PC O-18:1_20:4

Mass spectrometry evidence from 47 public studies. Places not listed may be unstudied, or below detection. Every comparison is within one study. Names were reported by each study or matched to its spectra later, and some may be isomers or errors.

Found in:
blood serum (Homo sapiens)  3 studies
blood serum (Mus musculus)  3 studies
blood plasma (Bos taurus)  2 studies
blood plasma (Homo sapiens)  2 studies
HCT116 cells (Homo sapiens)  2 studies
blood plasma (Mus musculus)  2 studies
liver (Mus musculus)  2 studies
blood serum (Rattus norvegicus)  2 studies
blood plasma (Capra hircus)  1 study
hindgut (Cyprinus carpio)  1 study
hindgut (Cyprinus carpio with Aeromonas hydrophila)  1 study
MT-4 cells (Homo sapiens)  1 study
HEK293T cells (Homo sapiens)  1 study
MDA-MB-231 cells (Homo sapiens)  1 study
colorectal tumor (Homo sapiens)  1 study
breast cancer xenograft (Homo sapiens with Mus musculus)  1 study
breast cancer xenograft (Homo sapiens with Mus musculus with Gallus gallus)  1 study
LIM1215 cells (Homo sapiens)  1 study
NCI-H460 cells (Homo sapiens)  1 study
HEC-1-B cells (Homo sapiens)  1 study
786-O xenograft tumor (Homo sapiens with Mus musculus)  1 study
OVCAR-8 cells (Homo sapiens)  1 study
786-O cells (Homo sapiens)  1 study
SW1990 cells (Homo sapiens)  1 study
cancer-associated adipocytes (Mus musculus)  1 study
hematopoietic stem cells (Mus musculus)  1 study
heart (Mus musculus)  1 study
hippocampus (Mus musculus)  1 study
BV-2 cells (Mus musculus)  1 study
skin wound (Mus musculus)  1 study
colon (Mus musculus)  1 study
spleen B cells (Mus musculus)  1 study
C2C12 cells (Mus musculus)  1 study
colorectal tumor (Mus musculus)  1 study
kidney (Mus musculus)  1 study
cerebral cortex (Mus musculus)  1 study
bone marrow stromal cells (Mus musculus)  1 study
liver (Rattus norvegicus)  1 study
colon (Rattus norvegicus)  1 study
backfat (Sus scrofa)  1 study
placenta (Sus scrofa)  1 study

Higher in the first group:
chick CAM engraftment vs ex vivo slice culture, day 9 — human primary triple-negative breast cancer patient-derived xenograft tumour tissue — 3.1× (n=3)
day 9 vs day 2 on chick CAM, fresh fragments — human primary triple-negative breast cancer patient-derived xenograft tumour tissue — 2× (n=3)
high-fat diet vs normal control chow — kidneys of 8-month-old female C57BL/6J mice — 1.6× (n=3)

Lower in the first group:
intratracheal LPS (8 h) vs saline — serum of male C57BL/6 mice — 4.2× (n=5)
Faecalibacterium prausnitzii plus Peptostreptococcus stomatis vs no bacterial intervention — colorectal tumours of AOM/DSS-treated female C57BL/6J mice — 3.2× (n=3)
ECI2 overexpression vs negative control vector — human HCT116 colorectal cancer cells — 2.1× (n=3)